== LPS 18:0 ==

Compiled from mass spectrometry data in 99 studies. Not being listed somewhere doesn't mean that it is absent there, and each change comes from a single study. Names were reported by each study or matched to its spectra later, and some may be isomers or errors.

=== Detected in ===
* liver (Mus musculus) | 13 studies
* feces (Mus musculus) | 5 studies
* liver (Eleutheronema tetradactylum) | 2 studies
* hippocampus (Mus musculus) | 2 studies
* colon (Mus musculus) | 2 studies
* heart (Mus musculus) | 2 studies
* brain (Mus musculus) | 2 studies
* kidney (Mus musculus) | 2 studies
* liver (Rattus norvegicus) | 2 studies
* salivary gland (Aedes aegypti) | 1 study
* skin (Ahaetulla prasina) | 1 study
* jejunal mucosa (Anas platyrhynchos) | 1 study
* brain (Bombus terrestris) | 1 study
* wing (Bombyx mori) | 1 study
* whole organism (Bombyx mori) | 1 study
* ovary (Canis lupus familiaris) | 1 study
* liver (Canis lupus familiaris) | 1 study
* lung (Canis lupus familiaris) | 1 study
* lung (Canis lupus familiaris with Toxocara canis) | 1 study
* ovary (Capra hircus) | 1 study
* hindgut (Cyprinus carpio) | 1 study
* hindgut (Cyprinus carpio with Aeromonas hydrophila) | 1 study
* brain (Eleutheronema tetradactylum) | 1 study
* intestine (Eleutheronema tetradactylum) | 1 study
* hepatopancreas (Eriocheir sinensis) | 1 study
* cecal contents (Gallus gallus) | 1 study
* cecum (Gallus gallus) | 1 study
* HCT116 cells (Homo sapiens) | 1 study
* MDA-MB-231 cells (Homo sapiens) | 1 study
* heart left ventricle (Homo sapiens) | 1 study
* blood serum (Homo sapiens) | 1 study
* HK-2 cells (Homo sapiens) | 1 study
* HEK293 cells (Homo sapiens) | 1 study
* LIM1215 cells (Homo sapiens) | 1 study
* diabetic foot ulcer (Homo sapiens with Staphylococcus aureus) | 1 study
* AGS cells (Homo sapiens) | 1 study
* NCI-H460 cells (Homo sapiens) | 1 study
* HEC-1-B cells (Homo sapiens) | 1 study
* left atrial appendage (Homo sapiens) | 1 study
* breast milk (Homo sapiens) | 1 study
* N/TERT-1 cells (Homo sapiens) | 1 study
* 786-O xenograft tumor (Homo sapiens with Mus musculus) | 1 study
* bronchial epithelial lining fluid (Homo sapiens) | 1 study
* sputum (Homo sapiens) | 1 study
* Ramos cells (Homo sapiens) | 1 study
* saliva (Homo sapiens) | 1 study
* feces (Homo sapiens) | 1 study
* blood plasma (Homo sapiens) | 1 study
* PANC-1 cells (Homo sapiens) | 1 study
* SW1990 cells (Homo sapiens) | 1 study
* breast cancer cell lines (Homo sapiens) | 1 study
* glioblastoma (Mus musculus) | 1 study
* bone marrow-derived dendritic cells (Mus musculus) | 1 study
* striatum (Mus musculus) | 1 study
* sperm (Mus musculus) | 1 study
* tumor-associated macrophages (Mus musculus) | 1 study
* oral squamous cell carcinoma (Mus musculus) | 1 study
* heart left ventricle (Mus musculus) | 1 study
* colon contents (Mus musculus) | 1 study
* bone marrow-derived osteoclasts (Mus musculus) | 1 study
* medial prefrontal cortex (Mus musculus) | 1 study
* frontal lobe (Mus musculus) | 1 study
* skin wound (Mus musculus) | 1 study
* spleen B cells (Mus musculus) | 1 study
* inguinal white adipose tissue (Mus musculus) | 1 study
* tear fluid (Mus musculus) | 1 study
* C2C12 cells (Mus musculus) | 1 study
* gastrocnemius muscle (Mus musculus) | 1 study
* subcutaneous adipose tissue (Mus musculus) | 1 study
* stomach (Mus musculus) | 1 study
* inner ear (Mus musculus) | 1 study
* lens fiber cells (Mus musculus) | 1 study
* epididymal white adipose tissue (Mus musculus) | 1 study
* skeletal muscle (Mus musculus) | 1 study
* visceral white adipose tissue (Mus musculus) | 1 study
* embryonic stem cells (Mus musculus) | 1 study
* brown adipose tissue (Mus musculus) | 1 study
* cerebral cortex (Mus musculus) | 1 study
* bone marrow stromal cells (Mus musculus) | 1 study
* abdominal aorta (Oryctolagus cuniculus) | 1 study
* skeletal muscle satellite cells (Ovis aries) | 1 study
* colon (Rattus norvegicus) | 1 study
* cecal content (Rattus norvegicus) | 1 study
* blood serum (Rattus norvegicus) | 1 study
* lung (Rattus norvegicus) | 1 study
* intestine (Seriola dumerili) | 1 study
* heart (Sus scrofa) | 1 study
* liver (Sus scrofa) | 1 study
* blubber (Tursiops truncatus) | 1 study
* hindgut (microbial community with Bombus terrestris) | 1 study

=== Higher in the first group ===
* balloon-injury atherosclerosis vs sham operation — abdominal aorta of New Zealand white rabbits — 4.7-fold (n=6)
* Scd1 knockout vs wild type, both differentiated for 96 h — mouse C2C12 cells — 2.1-fold (n=3)
* Scd1 knockout vs wild type, both differentiated with 10 µM oleic acid — mouse C2C12 cells — 2.5-fold (n=3)
* pre-IBD (high-fat diet plus antibiotics) vs healthy control — colon tissue of mice — 6.7-fold (n=6)
* azithromycin exposure vs no antibiotic — feces of male C57BL/6J mice — 2.7-fold (n=10)
* Rhein hydrogel vs vehicle — biofilm-infected diabetic skin wound tissue of C57BL/6J mice — 1.7-fold (n=3)

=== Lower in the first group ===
* brown adipocyte-like differentiation (96 h) vs undifferentiated, wild type — mouse C2C12 cells — 1.5-fold (n=3)
* Semen Cuscutae flavonoids 120 mg/kg daily vs saline, both under chronic unpredictable mild stress — hippocampus of male C57BL/6J mice — 2.2-fold (n=6)